== Metabolite differences between ray cells and fibre cells in aspen (Populus tremula) wood ==

Ray parenchyma cells and fibre cells were separately laser-microdissected from freeze-dried radial cryosections of wood from mature aspen trees and profiled by untargeted negative-mode liquid chromatography–mass spectrometry. Rays are living storage and transport cells running radially through the wood, while fibres lay down thick lignified walls and then undergo programmed cell death. Comparing the two shows how metabolism differs between neighbouring cell types in the same tissue.

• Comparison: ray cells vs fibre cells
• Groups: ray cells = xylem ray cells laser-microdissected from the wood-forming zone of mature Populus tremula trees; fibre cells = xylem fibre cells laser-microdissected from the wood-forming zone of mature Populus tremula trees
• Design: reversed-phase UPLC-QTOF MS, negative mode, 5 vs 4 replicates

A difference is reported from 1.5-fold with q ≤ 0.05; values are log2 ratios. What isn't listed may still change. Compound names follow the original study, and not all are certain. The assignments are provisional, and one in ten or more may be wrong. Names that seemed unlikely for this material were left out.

Of 29 compounds compared, none was higher and 1 lower in “ray cells” than in “fibre cells”.

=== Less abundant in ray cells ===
Proanthocyanidin: -3.2, q=0.03.

A feature annotated as a proanthocyanidin (condensed tannin) is lower in ray cells than in fibres. The annotation covers a broad class and comes from an untargeted survey, so the exact structure is uncertain. Each dissected sample may also carry some material from adjacent cells. The samples were cut from one small wood block, so the replicates are likely repeat dissections from few trees rather than independent individuals.